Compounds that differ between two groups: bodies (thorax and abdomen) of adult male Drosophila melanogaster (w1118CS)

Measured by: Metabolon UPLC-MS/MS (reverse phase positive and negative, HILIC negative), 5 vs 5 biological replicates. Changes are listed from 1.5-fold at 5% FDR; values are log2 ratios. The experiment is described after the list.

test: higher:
compound,log2 ratio,same direction in
2-Oxoglutaric acid,+3.0,5/5
Tyrosine,+2.5,5/5
Sucrose,+2.1,5/5
Fumaric acid,+2.1,5/5
Betaine,+1.9,5/5
Malic acid,+1.8,5/5
Glutamic acid,+1.7,5/5
DG 16:1_18:1,+1.7,5/5
Fructose,+1.7,5/5
Trigonelline,+1.7,5/5
CAR 16:1,+1.6,4/5
N-Acetylcadaverine,+1.5,5/5
FA 14:1,+1.5,5/5
Gly-Ile,+1.4,5/5
CAR 14:0,+1.4,5/5
FA 12:1,+1.4,5/5
Glyceric acid,+1.4,5/5
2-Hydroxyglutaric acid,+1.4,5/5
CAR 16:0,+1.4,5/5
Lauric acid,+1.3,5/5
Myristic acid,+1.3,5/5
Gly-Val,+1.3,5/5
Gly-Leu,+1.1,5/5
N-Acetylglucosamine 6-phosphate,+1.1,5/5
Glucose 6-phosphate,+0.9,5/5
3-Hydroxydecanoic acid,+0.9,5/5
PC 16:1_16:1,+0.9,5/5
LPE 18:1,+0.9,5/5
2-Hydroxyoctanoic acid,+0.9,5/5
PC 16:1_18:2,+0.9,5/5
Dihydrobiopterin,+0.9,3/3
Palmitoleic acid,+0.9,5/5
PC 16:0_16:1,+0.8,5/5
Biopterin,+0.8,5/5
Suberic acid,+0.8,5/5
CAR 18:0,+0.8,5/5
LPC 16:1,+0.8,5/5
PC 18:2_18:2,+0.8,5/5
Ethylmalonic acid,+0.7,5/5
PE 18:0_18:2,+0.7,5/5
CAR 3:0,+0.7,5/5
Threonic acid,+0.6,5/5
DG 16:0_18:2,+0.6,5/5

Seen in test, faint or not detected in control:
metabolite,replicates detected
Melezitose,5/5

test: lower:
metabolite,log2 ratio,same direction in
Ribitol,-2.9,5/5
Gluconic acid,-2.8,5/5
4-Pyridoxic acid,-2.5,5/5
N2-Acetylornithine,-2.5,2/2
Sphinganine,-2.3,5/5
Ribonic acid,-2.0,3/3
Ribulose or Xylulose,-2.0,5/5
Imidazolelactic acid,-1.9,5/5
Cytidine,-1.8,5/5
2-Hydroxyisocaproic acid,-1.6,4/4
Ergothioneine,-1.5,5/5
N-Formylphenylalanine,-1.5,4/4
Acetyl-CoA,-1.5,3/3
Ornithine,-1.5,5/5
Xanthosine,-1.3,5/5
N-Acetylhistidine,-1.3,5/5
N-Acetylphenylalanine,-1.2,4/4
Pseudouridine,-1.1,5/5
Allantoin,-1.1,5/5
Lanthionine,-1.0,4/4
Nicotinic acid,-1.0,5/5
Isovalerylglycine,-1.0,4/4
Kojibiose,-1.0,5/5
3-Aminoisobutyric acid,-0.9,5/5
Pyridoxal,-0.9,5/5
N-Acetylmethionine sulfoxide,-0.9,5/5
Uracil,-0.9,5/5
Pyridoxamine,-0.9,5/5
Thiamine monophosphate,-0.9,5/5
gamma-Glu-His,-0.8,5/5
Pantethine,-0.8,5/5
Ethanolamine,-0.8,2/2
"Cytidine 2',3'-cyclic phosphate",-0.8,5/5
Pipecolic acid,-0.8,5/5
N-Acetylleucine,-0.7,5/5
3-Hydroxybutyrylcarnitine,-0.7,5/5
Panose,-0.7,5/5
Cytidine 3'-monophosphate,-0.7,5/5
Isomaltose,-0.7,5/5
Malonic acid,-0.6,5/5
gamma-Tocopherol or beta-Tocopherol,-0.6,5/5

What differed: high sugar diet (7 days) vs control diet, both refed with glucose. Adult male w1118CS fruit flies were kept for 7 days on either a standard cornmeal diet (about 5% sucrose) or a high-sugar diet (30% sucrose), then fasted overnight on water and refed 400 mM glucose for one hour. Thoraces and abdomens were separated from heads by freezing and sieving, and small molecules were profiled by untargeted UPLC-MS/MS. Chronic high-sugar feeding is used in flies as a model of diet-induced obesity and insulin resistance.

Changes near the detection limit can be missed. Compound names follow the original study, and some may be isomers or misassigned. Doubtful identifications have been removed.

The TCA cycle intermediates 2-oxoglutarate, fumarate and malate are higher on the sugar diet, along with several acylcarnitines and medium-chain fatty acids, which points to altered fuel handling. Some differences may reflect diet composition rather than metabolism: sucrose is higher on the sugar diet, while ergothioneine, which flies obtain from yeast in their food, is lower.